## Metabolites in the colon of mice with DSS-induced colitis (negative ion mode)

Acute colitis was induced in C57BL/6 mice with dextran sulfate sodium (DSS), a chemical that damages the colonic epithelium and triggers inflammation resembling ulcerative colitis. Whole colon tissue was extracted in cold methanol and surveyed by untargeted liquid chromatography-mass spectrometry in negative ion mode, which favours acids, nucleotides, fatty acids and anionic lipids.

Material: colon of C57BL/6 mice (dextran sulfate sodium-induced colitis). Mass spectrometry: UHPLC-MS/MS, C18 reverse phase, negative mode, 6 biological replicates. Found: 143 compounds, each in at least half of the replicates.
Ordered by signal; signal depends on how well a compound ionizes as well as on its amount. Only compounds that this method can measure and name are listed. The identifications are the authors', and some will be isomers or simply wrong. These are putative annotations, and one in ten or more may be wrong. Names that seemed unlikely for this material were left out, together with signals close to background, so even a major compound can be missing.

rank	name
1	Xanthine
2	Citric acid
3	Arachidonic acid
4	Docosahexaenoic acid
5	Glutathione
6	Malic acid
7	Ascorbic acid
8	LPC 16:0
9	Fructose 6-phosphate
10	Dihomo-gamma-linolenic acid
11	LPC 18:1
12	Prostaglandin E2
13	Uric acid
14	LPC 18:2
15	EPA
16	Adrenic acid
17	LPG 16:0
18	Xanthosine
19	Pantothenic acid
20	Aspartic acid
21	Uridine
22	LPS 18:0
23	N-Acetylalanine
24	Glutamine
25	Guanosine
26	cis-Aconitic acid
27	Stearic acid
28	2-Hydroxyglutaric acid
29	3-Hydroxybutyric acid
30	LPI 16:0
31	N-Acetylaspartic acid
32	LPE 20:4
33	FA 20:2
34	LPC 20:4
35	Azelaic acid
36	LPC 14:0
37	Dihydroxyacetone phosphate
38	LPE 22:6
39	UDP-N-acetylglucosamine
40	LPS 18:1
41	N-Acetylglutamic acid
42	Cholic acid
43	Glycerol 3-phosphate
44	LPC 15:0
45	LPI 20:4
46	LPG 18:2
47	CMP
48	LPI 18:2
49	2-Oxoglutaric acid
50	LPI 18:1
51	Fructose
52	Gluconic acid
53	LPG 18:1
54	Glutaric acid
55	PC 16:0_18:2
56	LPA 18:0
57	LPC 22:6
58	UDP-galactose
59	FA 20:1
60	LPS 22:6
61	PC 16:0_20:4
62	GABA
63	LPC 17:0
64	FAD
65	Phenylacetylglycine
66	9,10-DiHOME
67	LPE 16:1
68	Serine
69	UMP
70	Isovalerylglycine
71	Indoxyl sulfate
72	Hexanoylglycine
73	Ketoleucine
74	Ornithine
75	Isobutyrylglycine
76	LPC 20:3
77	Suberic acid
78	2'-Deoxyinosine
79	Citrulline
80	LPE 20:3
81	Kynurenine
82	LPC 18:3
83	Hippuric acid
84	2-Hydroxy-3-methylbutyric acid
85	LPE 22:5
86	LPE 17:0
87	Thymidine
88	Glu-Glu
89	2-Aminoadipic acid
90	12,13-DiHOME
91	Allantoin
92	LPG 18:0
93	Indole-3-acetic acid
94	LPS 16:0
95	FMN
96	Hexadecanedioic acid
97	LPE 22:4
98	Taurocholic acid
99	LPE 20:5
100	PC 16:0_22:6
101	4-Hydroxyphenyllactic acid
102	Glu-Gln
103	Ethylmalonic acid
104	LPS 20:4
105	LPC 22:5
106	LPC 20:5
107	PE 18:0_20:4
108	4-Hydroxybenzoic acid
109	Ala-Tyr
110	gamma-Glu-Leu
111	Deoxyuridine
112	Daidzein
113	PE 16:0_22:6
114	Fucose
115	PE 16:0_20:4
116	Pyridoxal 5'-phosphate
117	Orotic acid
118	Asp-Glu
119	LPA 18:1
120	Genistein
121	p-Cresol
122	4-Pyridoxic acid
123	FA 24:1
124	Cystathionine
125	Imidazolelactic acid
126	Indolelactic acid
127	Lithocholic acid
128	Bilirubin
129	PE 16:1_18:1
130	Indoleacrylic acid
131	PC 18:1_22:6
132	Xanthurenic acid
133	LPA 20:4
134	Histamine
135	ADP-ribose
136	Ala-Ala
137	Hydrocinnamic acid
138	AMP
139	Deoxycytidine
140	5'-Methylthioadenosine
141	Arachidic acid
142	GDP
143	Equol

Purine breakdown products, citric acid cycle acids, polyunsaturated fatty acids such as arachidonic acid and docosahexaenoic acid, and a wide range of lysophospholipids lead the list, with prostaglandin E2 also detected. Soy isoflavones (daidzein, genistein) and equol, a gut bacterial product of daidzein, reflect the diet and microbial metabolism. Colon samples can carry luminal material, so some compounds may come from gut contents or bacteria.